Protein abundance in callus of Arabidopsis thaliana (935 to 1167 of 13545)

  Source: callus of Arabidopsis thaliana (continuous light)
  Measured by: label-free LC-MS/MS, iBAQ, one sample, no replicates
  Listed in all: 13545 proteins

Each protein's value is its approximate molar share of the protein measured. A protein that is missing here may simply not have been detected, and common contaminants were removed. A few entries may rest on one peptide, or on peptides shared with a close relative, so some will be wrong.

935. CSP2, Cold shock protein 2  230 ppm
936. PME3, Pectinesterase/pectinesterase inhibitor 3  230 ppm
937. PYD3, Beta-ureidopropionase  230 ppm
938. RD19A, Cysteine protease RD19A  230 ppm
939. At5g51830, Probable fructokinase-7  230 ppm
940. AT4G10750  230 ppm
941. DRP1A, Phragmoplastin DRP1A  230 ppm
942. At2g32520, Alpha/beta-Hydrolases superfamily protein  230 ppm
943. VPS29, Vacuolar protein sorting-associated protein 29  230 ppm
944. RBG8, Glycine-rich RNA-binding protein 8  230 ppm
945. DDB1A, DNA damage-binding protein 1a  230 ppm
946. RANBP1A, Ran-binding protein 1 homolog a  230 ppm
947. PYD1, Dihydropyrimidine dehydrogenase (NADP(+)), chloroplastic  220 ppm
948. RTNLB2, Reticulon-like protein B2  220 ppm
949. PUR5, Phosphoribosylformylglycinamidine cyclo-ligase, chloroplastic  220 ppm
950. GSTU24, Glutathione S-transferase U24  220 ppm
951. At4g15610, CASP-like protein 1D1  220 ppm
952. HON5  220 ppm
953. BCCP1, Biotin carboxyl carrier protein of acetyl-CoA carboxylase 1, chloroplastic  220 ppm
954. At4g01870, TolB protein-like protein  220 ppm
955. OEP24B, Outer envelope pore protein 24B, chloroplastic  220 ppm
956. GRF1, 14-3-3-like protein GF14 chi  220 ppm
957. CYP19-2, Peptidyl-prolyl cis-trans isomerase CYP19-2  220 ppm
958. PRR2, Pinoresinol reductase 2  220 ppm
959. At1g56580, (thale cress) hypothetical protein  220 ppm
960. DIR19, Dirigent protein 19  220 ppm
961. PELPK1, Protein PELPK1  220 ppm
962. ADF2, Actin-depolymerizing factor 2  220 ppm
963. AIM1, Peroxisomal fatty acid beta-oxidation multifunctional protein AIM1  220 ppm
964. LRX6, Leucine-rich repeat extensin-like protein 6  220 ppm
965. PNSL5, Photosynthetic NDH subunit of lumenal location 5, chloroplastic  220 ppm
966. VAMP721, Vesicle-associated membrane protein 721  220 ppm
967. At1g60730, Probable aldo-keto reductase 5  220 ppm
968. At4g16260, Probable glucan endo-1,3-beta-glucosidase At4g16260  220 ppm
969. UBP13, Ubiquitin C-terminal hydrolase 13  220 ppm
970. TUBB7, Tubulin beta-7 chain  220 ppm
971. PER50, Peroxidase 50  220 ppm
972. PFP-ALPHA1, Pyrophosphate--fructose 6-phosphate 1-phosphotransferase subunit alpha 1  220 ppm
973. At4g23590, Probable aminotransferase TAT4  220 ppm
974. AT2G30200  220 ppm
975. GH3.17, Indole-3-acetic acid-amido synthetase GH3.17  220 ppm
976. SDF2, Stromal cell-derived factor 2-like protein  210 ppm
977. LAP2, Leucine aminopeptidase 2, chloroplastic  210 ppm
978. ACR12, ACT domain-containing protein ACR12  210 ppm
979. AAO1, Indole-3-acetaldehyde oxidase  210 ppm
980. ASE2, Amidophosphoribosyltransferase 2, chloroplastic  210 ppm
981. RS41, Serine/arginine-rich splicing factor RS41  210 ppm
982. JAL4, Jacalin-related lectin 4  210 ppm
983. KCR1, Very-long-chain 3-oxoacyl-CoA reductase 1  210 ppm
984. ERF1-2, Eukaryotic peptide chain release factor subunit 1-2  210 ppm
985. ACLA-3, ATP-citrate synthase alpha chain protein 3  210 ppm
986. GEBPL, GLABROUS1 enhancer-binding protein-like  210 ppm
987. GLX2-2, Hydroxyacylglutathione hydrolase cytoplasmic  210 ppm
988. TRX2, Thioredoxin H2  210 ppm
989. PRMT11, Protein arginine N-methyltransferase 1.1  210 ppm
990. PER42, Peroxidase 42  210 ppm
991. SUS3, Sucrose synthase 3  210 ppm
992. FLA10, Fasciclin-like arabinogalactan protein 10  210 ppm
993. BOU, Mitochondrial carnitine/acylcarnitine carrier-like protein  210 ppm
994. MTACP2, Acyl carrier protein 2, mitochondrial  210 ppm
995. NSP5, Thiohydroximate-O-sulfate sulfur/sulfate-lyase (nitrile-forming) NSP5  210 ppm
996. PROC1, Pyrroline-5-carboxylate reductase  210 ppm
997. VHA-a3, V-type proton ATPase subunit a3  210 ppm
998. RPN5A, 26S proteasome non-ATPase regulatory subunit 12 homolog A  210 ppm
999. HSP90-5, Heat shock protein 90-5, chloroplastic  210 ppm
1000. At2g22230, 3-hydroxyacyl-[acyl-carrier-protein] dehydratase  210 ppm
1001. SCPL14, Serine carboxypeptidase-like 14  210 ppm
1002. At4g13780, Methionine--tRNA ligase, cytoplasmic  210 ppm
1003. ERD15, Protein EARLY RESPONSIVE TO DEHYDRATION 15  210 ppm
1004. At5g61510, Probable quinone oxidoreductase  210 ppm
1005. HAT, Zinc finger BED domain-containing protein DAYSLEEPER  210 ppm
1006. At3g51000, soluble epoxide hydrolase  210 ppm
1007. GPT1, Glucose-6-phosphate/phosphate translocator 1, chloroplastic  210 ppm
1008. PAO5, Probable polyamine oxidase 5  210 ppm
1009. PGIC, Glucose-6-phosphate isomerase, cytosolic  210 ppm
1010. CYP20-3, Peptidyl-prolyl cis-trans isomerase CYP20-3, chloroplastic  210 ppm
1011. At1g72550, Phenylalanine--tRNA ligase beta subunit, cytoplasmic  210 ppm
1012. CML13, Probable calcium-binding protein CML13  210 ppm
1013. At2g44050, 6,7-dimethyl-8-ribityllumazine synthase, chloroplastic  210 ppm
1014. At4g10320, Isoleucine--tRNA ligase, cytoplasmic  210 ppm
1015. PAT, Bifunctional aspartate aminotransferase and glutamate/aspartate-prephenate aminotransferase  210 ppm
1016. PAI1, N-(5'-phosphoribosyl)anthranilate isomerase 1, chloroplastic  210 ppm
1017. DMR6, Protein DOWNY MILDEW RESISTANCE 6  210 ppm
1018. HIPL1, HIPL1 protein  210 ppm
1019. GDPD5, Glycerophosphodiester phosphodiesterase GDPD5  210 ppm
1020. RPL31B, Large ribosomal subunit protein eL31y  210 ppm
1021. PAL1, Phenylalanine ammonia-lyase 1  210 ppm
1022. GSH1, Glutamate--cysteine ligase, chloroplastic  210 ppm
1023. TIC32, Short-chain dehydrogenase TIC 32, chloroplastic  200 ppm
1024. RPS7B, Small ribosomal subunit protein eS7y  200 ppm
1025. At3g21140, Pyridoxamine 5'-phosphate oxidase family protein  200 ppm
1026. PIN1, Peptidyl-prolyl cis-trans isomerase Pin1  200 ppm
1027. BRR2A, DExH-box ATP-dependent RNA helicase DExH12  200 ppm
1028. At5g17000, 2-alkenal reductase [NAD(P)(+)]  200 ppm
1029. At1g56190, Phosphoglycerate kinase 2, chloroplastic  200 ppm
1030. RANGAP1, RAN GTPase-activating protein 1  200 ppm
1031. NRPB3, DNA-directed RNA polymerases II, IV and V subunit 3  200 ppm
1032. G6PD6, Glucose-6-phosphate 1-dehydrogenase 6, cytoplasmic  200 ppm
1033. UGT85A2, UDP-glycosyltransferase 85A2  200 ppm
1034. AGO4, Protein argonaute 4  200 ppm
1035. PRP19A, Pre-mRNA-processing factor 19 homolog 1  200 ppm
1036. RABD2B, Ras-related protein RABD2b  200 ppm
1037. At2g05830, Methylthioribose-1-phosphate isomerase  200 ppm
1038. ALDH10A9, Aminoaldehyde dehydrogenase ALDH10A9, peroxisomal  200 ppm
1039. TMN12, Transmembrane 9 superfamily member 12  200 ppm
1040. CEQORH, Chloroplast envelope quinone oxidoreductase homolog  200 ppm
1041. AT2G18740  200 ppm
1042. At4g29270, Acid phosphatase  200 ppm
1043. TIF4A-2, Eukaryotic initiation factor 4A-2  200 ppm
1044. HSP70-2, Heat shock 70 kDa protein 2  200 ppm
1045. HSR4, Protein HYPER-SENSITIVITY-RELATED 4  200 ppm
1046. RGP4, Probable UDP-arabinopyranose mutase 4  200 ppm
1047. NRPB5A, DNA-directed RNA polymerases II and IV subunit 5A  200 ppm
1048. At2g34250, AT2G34250 protein  200 ppm
1049. TOC75-3, Protein TOC75-3, chloroplastic  200 ppm
1050. At1g29980, Uncharacterized protein T1P2.9  200 ppm
1051. EMB1027, Arginine--tRNA ligase, chloroplastic/mitochondrial  200 ppm
1052. AT3G62840  200 ppm
1053. JAL20, Jacalin-related lectin 20  200 ppm
1054. At1g77710, Ubiquitin-fold modifier 1  200 ppm
1055. SAP130A  200 ppm
1056. At5g36230, ARM repeat superfamily protein  200 ppm
1057. DAPF, Diaminopimelate epimerase, chloroplastic  200 ppm
1058. HDT4, Histone deacetylase HDT4  200 ppm
1059. IMPA2, Importin subunit alpha-2  200 ppm
1060. RAE1, Protein RAE1  190 ppm
1061. XK2, Xylulose kinase 2  190 ppm
1062. AT5G43960  190 ppm
1063. ATP4, ATP synthase protein MI25  190 ppm
1064. At1g70730, Probable phosphoglucomutase, cytoplasmic 2  190 ppm
1065. WPP2, WPP domain-containing protein 2  190 ppm
1066. At2g18110, Elongation factor 1-delta 2  190 ppm
1067. TIF3E1, Eukaryotic translation initiation factor 3 subunit E  190 ppm
1068. RAD52-2, DNA repair RAD52-like protein 2, chloroplastic  190 ppm
1069. PRS5, Ribose-phosphate pyrophosphokinase 5, chloroplastic  190 ppm
1070. OST3B, Probable dolichyl-diphosphooligosaccharide--protein glycosyltransferase subunit 3B  190 ppm
1071. SCPL45, Serine carboxypeptidase-like 45  190 ppm
1072. At5g67630, RuvB-like helicase  190 ppm
1073. At3g62360, Uncharacterized protein At3g62360  190 ppm
1074. VSR4, Vacuolar-sorting receptor 4  190 ppm
1075. NLP3, Omega-amidase, chloroplastic  190 ppm
1076. HOP1, Hsp70-Hsp90 organizing protein 1  190 ppm
1077. AKR2B, Ankyrin repeat domain-containing protein 2B  190 ppm
1078. ERD14, Dehydrin ERD14  190 ppm
1079. At3g17940, Aldose 1-epimerase  190 ppm
1080. AKR4C8, Aldo-keto reductase family 4 member C8  190 ppm
1081. PPC2, Phosphoenolpyruvate carboxylase 2  190 ppm
1082. RPS19C, Small ribosomal subunit protein eS19x  190 ppm
1083. NADP-ME2, NADP-dependent malic enzyme 2  190 ppm
1084. CSN5A, COP9 signalosome complex subunit 5a  190 ppm
1085. At1g61730, Probable transcription factor At1g61730  190 ppm
1086. RGGC, RGG repeats nuclear RNA binding protein C  190 ppm
1087. At5g06060, Tropinone reductase homolog At5g06060  190 ppm
1088. FYPP3, Phytochrome-associated serine/threonine-protein phosphatase 3  190 ppm
1089. AGO1, Protein argonaute 1  190 ppm
1090. AATP1, ADP,ATP carrier protein 1, chloroplastic  190 ppm
1091. FUM2, Fumarate hydratase 2  190 ppm
1092. AHL19, AT-hook motif nuclear-localized protein 19  190 ppm
1093. CRRSP58, Cysteine-rich repeat secretory protein 58  190 ppm
1094. PMD2, Peroxisomal and mitochondrial division factor 2  190 ppm
1095. TUBB6, Tubulin beta-6 chain  190 ppm
1096. DRG3, Developmentally-regulated G-protein 3  190 ppm
1097. NAGK, Acetylglutamate kinase, chloroplastic  190 ppm
1098. GSTF8, Glutathione S-transferase F8, chloroplastic  190 ppm
1099. COX2, Cytochrome c oxidase subunit 2  190 ppm
1100. ARD3, Acireductone dioxygenase 3  190 ppm
1101. CXE20, Carboxylesterase 20  190 ppm
1102. DRT101, Phosphoacetylglucosamine mutase  190 ppm
1103. At5g10730, NAD(P)-binding domain-containing protein  190 ppm
1104. RABB1C, Ras-related protein RABB1c  190 ppm
1105. PPDK, Pyruvate, phosphate dikinase 1, chloroplastic  190 ppm
1106. At2g39795, Uncharacterized protein At2g39795, mitochondrial  190 ppm
1107. PER53, Peroxidase 53  190 ppm
1108. RPS12A, Small ribosomal subunit protein eS12z  190 ppm
1109. AT1G20220  190 ppm
1110. TMN1, Transmembrane 9 superfamily member 1  190 ppm
1111. At4g31340, Uncharacterized protein At4g31340  190 ppm
1112. HIR4, Hypersensitive-induced response protein 4  190 ppm
1113. TSN2, Ribonuclease TUDOR 2  190 ppm
1114. SGT1B, Protein SGT1 homolog B  190 ppm
1115. RPP1B, Large ribosomal subunit protein P1z  190 ppm
1116. EXL3, Protein EXORDIUM-like 3  190 ppm
1117. RIN1, RuvB-like protein 1  190 ppm
1118. TMN7, Transmembrane 9 superfamily member 7  190 ppm
1119. OEP161, Outer envelope pore protein 16-1, chloroplastic  190 ppm
1120. PBD1, Proteasome subunit beta type-2-A  190 ppm
1121. At2g15220, Plant basic secretory protein (BSP) family protein  180 ppm
1122. At3g57890, TBCC domain-containing protein 1  180 ppm
1123. HAG2, Histone acetyltransferase type B catalytic subunit  180 ppm
1124. At3g02200, Eukaryotic translation initiation factor 3 subunit M  180 ppm
1125. IMDH1, 3-isopropylmalate dehydrogenase 1, chloroplastic  180 ppm
1126. ACT1  180 ppm
1127. At3g15090, AT3g15090/K15M2_24  180 ppm
1128. BGAL10, Beta-galactosidase 10  180 ppm
1129. PER31, Peroxidase 31  180 ppm
1130. At4g37210, Tetratricopeptide SHNi-TPR domain-containing protein  180 ppm
1131. PATL3, Patellin-3  180 ppm
1132. HON4  180 ppm
1133. FAX1, Protein FATTY ACID EXPORT 1, chloroplastic  180 ppm
1134. MP3, Probable steroid-binding protein 3  180 ppm
1135. At4g23895, AT4G23895 protein  180 ppm
1136. RPS15AD, Small ribosomal subunit protein uS8x  180 ppm
1137. PDCB4, PLASMODESMATA CALLOSE-BINDING PROTEIN 4  180 ppm
1138. CGR2, Probable pectin methylesterase CGR2  180 ppm
1139. NAP1;1, Nucleosome assembly protein 1;1  180 ppm
1140. RPS9C, Small ribosomal subunit protein uS4y  180 ppm
1141. DPE2, 4-alpha-glucanotransferase DPE2  180 ppm
1142. TUBB9, Tubulin beta-9 chain  180 ppm
1143. RGGB, RGG repeats nuclear RNA binding protein B  180 ppm
1144. At5g47890, NADH dehydrogenase [ubiquinone] 1 alpha subcomplex subunit 2  180 ppm
1145. AT3G07720  180 ppm
1146. ABCE2, ABC transporter E family member 2  180 ppm
1147. RALF23, Rapid alkalinization factor 23  180 ppm
1148. MSI2, WD-40 repeat-containing protein MSI2  180 ppm
1149. ASB2, Anthranilate synthase beta subunit 2, chloroplastic  180 ppm
1150. PPI1, Proton pump-interactor 1  180 ppm
1151. At1g71840, Transducin family protein / WD-40 repeat family protein  180 ppm
1152. NHL3, NDR1/HIN1-like protein 3  180 ppm
1153. NPC3, Non-specific phospholipase C3  180 ppm
1154. VHA-H, V-type proton ATPase subunit H  180 ppm
1155. RPL5B, Large ribosomal subunit protein uL18y  180 ppm
1156. XERO2, Dehydrin Xero 2  180 ppm
1157. KDSB, 3-deoxy-manno-octulosonate cytidylyltransferase, mitochondrial  180 ppm
1158. At5g44320, Eukaryotic translation initiation factor 3 subunit D  180 ppm
1159. PUR7, Phosphoribosylaminoimidazole-succinocarboxamide synthase, chloroplastic  180 ppm
1160. SSL5, Protein STRICTOSIDINE SYNTHASE-LIKE 5  180 ppm
1161. PRP8A, Pre-mRNA-processing-splicing factor 8A  180 ppm
1162. DRP2B, Dynamin-2B  180 ppm
1163. ASN2, Asparagine synthetase [glutamine-hydrolyzing] 2  180 ppm
1164. ECR1, NEDD8-activating enzyme E1 catalytic subunit  180 ppm
1165. RFNR2, Ferredoxin--NADP reductase, root isozyme 2, chloroplastic  180 ppm
1166. At1g50380, Prolyl endopeptidase  180 ppm
1167. AHL3, AT-hook motif nuclear-localized protein 3  180 ppm